**High-fat diet and heart acylcarnitines in 2-month-old ob/ob mice**

Leptin-deficient ob/ob mice, which overeat and become obese and insulin resistant, were fed a high-fat diet or standard chow. Their heart ventricles were sampled at two months of age. Acylcarnitines, the carnitine esters that shuttle fatty acids into mitochondria, were quantified by targeted LC-MS/MS.

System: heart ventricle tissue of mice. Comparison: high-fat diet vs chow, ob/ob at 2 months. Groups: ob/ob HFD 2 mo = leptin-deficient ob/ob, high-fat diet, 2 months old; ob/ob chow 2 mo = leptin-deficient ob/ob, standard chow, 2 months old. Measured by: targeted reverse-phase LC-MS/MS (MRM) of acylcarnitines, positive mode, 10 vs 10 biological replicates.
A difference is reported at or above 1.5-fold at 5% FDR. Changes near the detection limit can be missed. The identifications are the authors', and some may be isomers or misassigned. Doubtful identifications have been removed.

Of 29 compounds compared, 17 were higher and 1 lower in “ob/ob HFD 2 mo” than in “ob/ob chow 2 mo”.

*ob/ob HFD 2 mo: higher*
molecule,fold_change,replicates_agreeing
CAR 8:1,22×,10/10
CAR 18:2,17×,10/10
CAR 20:2,5.7×,10/10
CAR 12:0,4.9×,10/10
CAR 18:1,4.9×,10/10
Adipoylcarnitine,4.6×,10/10
CAR 18:2;OH,4.5×,10/10
CAR 16:0,4.2×,10/10
CAR 14:2,3.8×,10/10
CAR 18:0,3.7×,10/10
CAR 16:1,3.6×,10/10
CAR 8:0;DC,2.7×,10/10
CAR 14:0,2.6×,10/10
CAR 10:0,2.1×,10/10
CAR 8:0,2×,10/10
CAR 12:1,1.9×,9/10
CAR 20:1,1.9×,9/10

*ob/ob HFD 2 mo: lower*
metabolite,fold_change,replicates_agreeing
CAR 3:0,1.8×,9/10

Most long-chain acylcarnitines rise on the high-fat diet. The largest increases are in medium-chain CAR 8:1 and in linoleoylcarnitine (CAR 18:2), along with CAR 20:2, CAR 18:1 and CAR 16:0. Propionylcarnitine (CAR 3:0), which derives mainly from branched-chain amino acid and odd-chain catabolism and not from long-chain fat, falls.